Title: TG 62:7

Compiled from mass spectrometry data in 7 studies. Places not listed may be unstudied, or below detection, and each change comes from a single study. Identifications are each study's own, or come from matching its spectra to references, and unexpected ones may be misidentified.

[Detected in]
- kidney marrow (Danio rerio); 1 study
- blood plasma (Gadus morhua); 1 study
- breast milk (Homo sapiens); 1 study
- esophageal squamous cell carcinoma cells (Homo sapiens); 1 study
- monocyte-derived macrophages (Homo sapiens with Mycobacterium tuberculosis); 1 study
- heart (Mus musculus); 1 study
- ocean water column (microbial community); 1 study

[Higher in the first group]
- Taz knockout vs wild type, both on control chow — heart of mice — 11x (n=6)